# PE 42:10

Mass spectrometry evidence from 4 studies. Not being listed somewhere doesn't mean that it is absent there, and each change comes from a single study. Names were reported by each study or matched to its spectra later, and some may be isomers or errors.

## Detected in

- copepodite (Calanus helgolandicus with Calanus finmarchicus): 1 study
- heart left ventricle (Homo sapiens): 1 study
- gastrocnemius muscle (Mus musculus): 1 study
- liver (Mus musculus): 1 study